## Val-Phe

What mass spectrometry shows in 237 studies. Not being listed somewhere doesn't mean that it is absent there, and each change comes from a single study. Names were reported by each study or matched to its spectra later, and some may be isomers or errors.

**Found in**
- feces (Mus musculus); 26 studies
- feces (Homo sapiens); 20 studies
- cecal contents (Mus musculus); 8 studies
- liver (Mus musculus); 7 studies
- colon contents (Mus musculus); 7 studies
- saliva (Homo sapiens); 5 studies
- rumen fluid (Bos taurus); 4 studies
- intestinal contents (Mus musculus); 4 studies
- cecal contents (Rattus norvegicus); 4 studies
- feces (Rattus norvegicus); 4 studies
- cecal contents (Gallus gallus); 3 studies
- blood serum (Mus musculus); 3 studies
- cultured cells (Bacillus siamensis); 2 studies
- intestinal contents (Cyprinus carpio); 2 studies
- colon (Mus musculus); 2 studies
- liver (Oncorhynchus mykiss); 2 studies
- cultured cells (Staphylococcus aureus); 2 studies
- feces (Sus scrofa); 2 studies
- mycelium (Verticillium dahliae); 2 studies
- intestinal contents (Acrossocheilus fasciatus); 1 study
- cultured cells (Aeromonas veronii); 1 study
- skin (Ahaetulla prasina); 1 study
- cultured cells (Alexandrium pacificum); 1 study
- jejunal contents (Anas platyrhynchos); 1 study
- feces (Andrias davidianus); 1 study
- hindgut (Apis mellifera); 1 study
- abdomen (Apis mellifera); 1 study
- leaf (Arabidopsis thaliana); 1 study
- leaf (Arabidopsis thaliana with Botrytis cinerea); 1 study
- whole plant (Arabidopsis thaliana); 1 study
- polyp (Aurelia coerulea); 1 study
- polyp (Aurelia coerulea with Bacillus paramycoides); 1 study
- fruiting body (Auricularia heimuer); 1 study
- leaf (Avena sativa); 1 study
- whole larva (Bombyx mori); 1 study
- liver (Bos grunniens); 1 study
- MDBK cells (Bos taurus); 1 study
- jejunal contents (Bos taurus); 1 study
- feces (Bos taurus); 1 study
- blood plasma (Bos taurus); 1 study
- ovary (Canis lupus familiaris); 1 study
- semen (Capra hircus); 1 study
- skeletal muscle (Capra hircus); 1 study
- rectal contents (Capra hircus); 1 study
- rumen fluid (Capra hircus); 1 study
- ovary (Capra hircus); 1 study
- uterus (Capra hircus); 1 study
- shoot apical meristem (Carica papaya); 1 study
- antler tip mesenchyme (Cervus nippon); 1 study
- seed (Chenopodium album); 1 study
- seed (Chenopodium formosanum); 1 study
- seed (Chenopodium quinoa); 1 study
- leaf (Chimonobambusa quadrangularis); 1 study
- cultured cells (Chlorella sp.); 1 study
- pistil (Clematis); 1 study
- intestine (Ctenopharyngodon idella); 1 study
- hindgut (Cyprinus carpio); 1 study
- hindgut (Cyprinus carpio with Aeromonas hydrophila); 1 study
- mycelium (Cytospora chrysosperma); 1 study
- xylem (Dalbergia odorifera); 1 study
- larva (Danio rerio); 1 study
- intestine (Danio rerio); 1 study
- bulbil (Dioscorea polystachya); 1 study
- gut (Eisenia fetida); 1 study
- intestine (Eleutheronema tetradactylum); 1 study
- biofilm (Enterococcus faecalis); 1 study
- hepatopancreas (Eriocheir sinensis); 1 study
- cultured cells (Escherichia coli); 1 study
- intestinal contents (Gallus gallus); 1 study
- breast muscle (Gallus gallus); 1 study
- cecum (Gallus gallus); 1 study
- leaf (Ginkgo biloba); 1 study
- root (Glycine max); 1 study
- cultured cells (Hannaella zeae); 1 study
- HONE-1 cells (Homo sapiens); 1 study
- T47D cells (Homo sapiens); 1 study
- colorectal tumor (Homo sapiens); 1 study
- bronchoalveolar lavage fluid (Homo sapiens); 1 study
- HK-2 cells (Homo sapiens); 1 study
- stomach (Homo sapiens); 1 study
- diabetic foot ulcer (Homo sapiens with Staphylococcus aureus); 1 study
- AGS cells (Homo sapiens); 1 study
- A549 cells (Homo sapiens); 1 study
- A549 cells (Homo sapiens with Alphainfluenzavirus influenzae); 1 study
- blood serum (Homo sapiens); 1 study
- cultured cells (Klebsiella pneumoniae); 1 study
- cultured cells (Komagataella phaffii); 1 study
- bud (Lycium barbarum); 1 study
- hepatopancreas (Macrobrachium rosenbergii); 1 study
- cultured cells (Microcystis aeruginosa); 1 study
- intestinal contents (Micropterus salmoides); 1 study
- cecal contents (Mus musculus with Clostridioides difficile); 1 study
- hematopoietic stem cells (Mus musculus); 1 study
- oral squamous cell carcinoma (Mus musculus); 1 study
- tumor-associated macrophages (Mus musculus); 1 study
- feces (Mus musculus with Saccharomyces boulardii); 1 study
- intestine (Mus musculus); 1 study
- gut contents (Mus musculus); 1 study
- intestinal contents (Mus musculus with Escherichia coli); 1 study
- NIH-3T3 cells (Mus musculus); 1 study
- leaf (Nicotiana tabacum); 1 study
- longissimus dorsi muscle (Ovis aries); 1 study
- rumen fluid (Ovis aries); 1 study
- feces (Ovis aries); 1 study
- rumen contents (Ovis aries); 1 study
- rhizome (Paris polyphylla); 1 study
- gill (Penaeus vannamei); 1 study
- mycelium (Penicillium italicum); 1 study
- flower (Piper sarmentosum); 1 study
- fruit (Piper sarmentosum); 1 study
- root (Piper sarmentosum); 1 study
- hemolymph (Plagiodera versicolora); 1 study
- leaf (Plantago lanceolata); 1 study
- fruiting body (Pleurotus geesteranus); 1 study
- cultured cells (Proteus mirabilis); 1 study
- colon (Rattus norvegicus); 1 study
- intestinal contents (Rattus norvegicus); 1 study
- liver (Rattus norvegicus); 1 study
- feces (Rhinolophus ferrumequinum); 1 study
- shoot (Secale cereale); 1 study
- intestinal contents (Siniperca chuatsi); 1 study
- fruit (Solanum lycopersicum); 1 study
- leaf (Solanum tuberosum); 1 study
- root (Sorghum bicolor); 1 study
- cultured cells (Streptomyces virginiae); 1 study
- biceps femoris muscle (Sus scrofa); 1 study
- colon contents (Sus scrofa); 1 study
- placenta (Sus scrofa); 1 study
- longissimus dorsi muscle (Sus scrofa); 1 study
- feces (Trachemys scripta elegans); 1 study
- fruiting body (Tremella fuciformis); 1 study
- leaf (Zea mays); 1 study
- fermented mung bean sour liquid (microbial community with Vigna radiata); 1 study
- compost (microbial community); 1 study
- forest soil (microbial community); 1 study
- cultured cells (microbial community); 1 study
- facial skin (microbial community with Mus musculus); 1 study
- rhizosphere soil (microbial community with Zea mays); 1 study
- fermented soybean (microbial community with Glycine max); 1 study
- stinky tofu brine (microbial community with Glycine max); 1 study
- hindgut (microbial community with Bombus terrestris); 1 study

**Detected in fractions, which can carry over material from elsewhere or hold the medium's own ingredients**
- cultured cells, culture medium (Akkermansia muciniphila); 1 study
- cultured cells, extracellular vesicles (Alicyclobacillus acidoterrestris); 1 study
- root exudate, root exudates (Arabidopsis thaliana); 1 study
- cell suspension culture, soluble fraction (Arabidopsis thaliana); 1 study
- cultured cells, culture medium (Aspergillus fumigatus); 1 study
- gastric cancer organoids, culture medium (Homo sapiens); 1 study
- cultured cells, culture medium (Lacticaseibacillus rhamnosus); 1 study
- cultured cells, culture medium (Lactobacillus plantarum); 1 study
- cultured cells, culture medium (Lactobacillus rhamnosus); 1 study
- cultured cells, outer membrane vesicles (Lactococcus lactis); 1 study
- leaf surface, surface exudates (Lactuca sativa with Escherichia coli); 1 study
- root, root exudates (Musa acuminata); 1 study
- cultured cells, culture medium (Myxococcus xanthus); 1 study
- cultured cells, culture medium (Saccharomyces cerevisiae); 1 study
- cultured cells, extracellular vesicles (Shewanella oneidensis); 1 study
- cultured cells, culture medium (microbial community); 1 study
- synthetic bacterial community culture, culture medium (microbial community); 1 study
- gut microbiome culture, culture medium (microbial community); 1 study

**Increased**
- DSS-induced colitis vs healthy control [colon tissue of male C57BL/6 mice]: 3.8× (n=6)
- uric acid (6400 µmol/L, 48 h) vs MRS medium alone [conditioned MRS medium of Lacticaseibacillus rhamnosus M2b cultures]: 1.7× (n=6)
- confrontation culture with fungal pathogen vs KH13 grown alone [mycelium of Streptomyces strain KH13 (Streptomyces virginiae) scraped from CPDA plates]: 2.3× (n=3)
- 50 vs 30 days after pollination [embryos of developing Juglans mandshurica fruit]: 3.8× (n=3)
- 1% mucin in drinking water (1 month) vs normal water [feces of male C57BL/6N mice]: 5.4× (n=5)
- 6 h vs 1 h of fermentation [mung bean sour liquid, a traditionally fermented food]: 4.2× (n=6)
- 12 h vs 1 h of fermentation [mung bean sour liquid, a traditionally fermented food]: 6.1× (n=6)
- 24 h vs 1 h of fermentation [mung bean sour liquid, a traditionally fermented food]: 36× (n=6)
- day 5 pre-fermentation vs day 0 steamed beans [black soybeans during Sojae Semen Praeparatum fermentation]: 4× (n=3)
- day 20 post-fermentation vs day 0 steamed beans [black soybeans during Sojae Semen Praeparatum fermentation]: 7.5× (n=3)
- LPS-induced sepsis vs untreated [intestine of C57BL/6 mice]: 2.1× (n=7)
- co-culture with Bacillus SG15 vs seawater, 32 days [polyps of the moon jellyfish Aurelia coerulea]: 2.4× (n=6)
- 30 days vs 0 days of fermentation [Changsha stinky tofu fermentation brine]: 1.9× (n=6)
- 45 days vs 0 days of fermentation [Changsha stinky tofu fermentation brine]: 8.6× (n=6)
- 60 days vs 0 days of fermentation [Changsha stinky tofu fermentation brine]: 7.9× (n=6)
- 8.0 mM vs 2.0 mM ammonium [xylem sap of greenhouse-grown Populus × canescens clone INRA 717-1B4 plants]: 4.1× (n=6)

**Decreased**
- influenza A H1N1 (WSN) infection vs mock [human A549 lung adenocarcinoma cells]: 3.3× (n=6)
- intestinal Muc2 knockout vs wild type, both with cerulein-induced acute pancreatitis [cecal contents of mice]: 1.8× (n=5)
- chronic restraint stress vs no stress [caecal contents of male rats]: 2.1× (n=6)
- 90 vs 30 days after pollination [embryos of developing Juglans mandshurica fruit]: 1.7× (n=3)
- infants vs their mothers, 3 months postpartum [stool of human infants vs stool of postpartum mothers]: 120× (n=41)
- post-cholecystectomy diarrhea vs healthy [human stool]: 2.4× (n=17)
- heat stress (39 °C, 10 h/day, 7 days) vs normal temperature, both with saline gavage [liver of 8-week-old Kunming mice]: 3.1× (n=3)
- 2 months old vs newborn [ovaries of female Jining Gray goats]: 3.4× (n=5)
- nitrate vs ammonium, both at 8.0 mM [xylem sap of greenhouse-grown Populus × canescens clone INRA 717-1B4 plants]: 4.2× (n=6)